Metabolites in untreated Akkermansia muciniphila BHI culture supernatant (LC-MS, negative ion mode)

Akkermansia muciniphila is a mucin-degrading anaerobic commensal of the human gut. Strain ATCC BAA-835 was grown anaerobically in brain heart infusion (BHI), a rich medium made from animal tissue infusions and peptones. The cell-free supernatant was profiled, so it holds leftover medium components together with compounds the bacteria released or modified. These are untreated control cultures from a study of hydrogen peroxide stress and carbon dot treatment.

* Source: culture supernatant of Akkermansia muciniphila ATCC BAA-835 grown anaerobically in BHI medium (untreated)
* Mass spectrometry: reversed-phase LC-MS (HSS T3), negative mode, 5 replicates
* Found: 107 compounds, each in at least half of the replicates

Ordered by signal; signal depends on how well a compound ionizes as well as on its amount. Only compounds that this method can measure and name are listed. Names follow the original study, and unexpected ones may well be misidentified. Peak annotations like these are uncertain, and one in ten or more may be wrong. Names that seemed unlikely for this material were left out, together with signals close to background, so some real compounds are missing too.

NAD+; Succinic acid; Pantothenic acid; Citric acid; Guanosine; N-Acetylglutamic acid; Glutamic acid; AMP; UMP; Riboflavin.
Pseudouridine; Aspartic acid; Hypoxanthine; myo-Inositol; NADP+; UDP-N-acetylmuramic acid; NADH; UDP; ADP; Xanthosine.
N2-Acetylornithine; dAMP; dTMP; CMP; Ala-Ala; Phenyllactic acid; Formiminoglutamic acid; Deoxyuridine; Guanine; Nicotinic acid.
Xanthosine 5'-monophosphate; Glu-Leu; 4-Hydroxyphenyllactic acid; Gln-Val; N-Acetylglucosamine 6-phosphate; Val-Ile; N-Acetylaspartic acid; Malic acid; Glutaric acid; Tryptophyl-Glutamate.
Biotin; Pro-Hyp; Glyceric acid; dCMP; Ser-Ile; IMP; Ile-Asp; Gln-Pro; Methionine; Trp-Asp.
Tryptophan; UDP-N-acetylglucosamine; Asn-Leu; Gly-Leu; Fumaric acid; 2-Oxoglutaric acid; Tyrosine; Asp-Leu; Pro-Phe; Nicotinic acid mononucleotide.
Asn-Ile; Val-Gln; N-Acetylmethionine; Leu-Leu; Ala-Leu; Glu-Glu; 3-Methyl-2-oxovaleric acid; Thr-Leu; Pro-Asn; Ile-Ser.
Gln-Ile; N-Acetylphenylalanine; Glutamine; Glu-Phe; UDP-glucose; Ser-Leu; Gly-Phe; Glu-Val; Glu-Trp; Ile-Val.
Trp-Thr; Leu-Thr; Thr-Phe; Ala-Ile; Val-Glu; Citrulline; Indolelactic acid; Ile-Phe; GMP; Thr-Ile.
Ala-Val; N-Acetylleucine; Glu-Ile; Val-Phe; Val-Asp; Pro-Trp; Val-Val; Ser-Phe; Gly-Trp; Ile-Met.
Gly-Ile; Glu-Thr; UDP-galactose; Thr-Trp; Phe-Thr; Ile-Ile; Serine.

Nucleotides and cofactors lead the list, including NAD+, AMP, UMP and NADP+, along with the organic acids succinate and citrate. Many short peptides follow, consistent with a peptone- and infusion-based medium. Dipeptide names are putative, and sequence order generally cannot be resolved from mass alone.